## Root metabolites of peanut (Arachis hypogaea cv. Luhua 14) after 4 days of NaCl stress versus no salt

Peanut seedlings grown in Hoagland's solution were given added NaCl for 4 days and compared with seedlings kept without salt. Whole roots were analysed by GC-MS after methoximation and silylation. Salt imposes both osmotic stress and sodium toxicity, and roots are the first organ exposed.

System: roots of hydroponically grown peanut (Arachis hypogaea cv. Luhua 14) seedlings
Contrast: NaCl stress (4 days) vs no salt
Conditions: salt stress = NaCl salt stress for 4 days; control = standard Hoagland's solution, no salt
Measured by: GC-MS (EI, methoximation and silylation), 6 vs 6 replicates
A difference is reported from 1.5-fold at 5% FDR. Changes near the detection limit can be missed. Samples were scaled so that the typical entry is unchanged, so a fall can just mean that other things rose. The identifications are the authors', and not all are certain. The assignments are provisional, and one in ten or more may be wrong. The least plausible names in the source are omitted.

Of 46 compounds compared, 12 were higher and 7 lower in “salt stress” than in “control”.

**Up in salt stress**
Asparagine: 19-fold; Proline: 11-fold; Trehalose: 4.8-fold; Serine: 3.8-fold; Pipecolic acid: 3.5-fold; Tryptophan: 2.4-fold; Glycerol 1-phosphate: 2-fold; Valine: 2-fold; Citric acid: 1.9-fold; Glutamic acid: 1.8-fold; Isoleucine: 1.6-fold; Phenylalanine: 1.6-fold.

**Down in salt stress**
Ribose: 3.1-fold; Palmitic acid: 2.9-fold; Stearic acid: 2.5-fold; Phosphate: 2.5-fold; Lactic acid: 2.2-fold; Ethanolamine: 1.8-fold; Quinic acid: 1.6-fold.

Asparagine and proline rise strongly, together with trehalose and serine; asparagine, proline and trehalose are typical osmoprotectants and nitrogen reserves that accumulate under salinity. Ribose, inorganic phosphate, lactic acid and the saturated fatty acids palmitic and stearic acid fall, though free fatty acids are also common background signals in GC-MS. The six replicates per group are three biological samples each measured twice.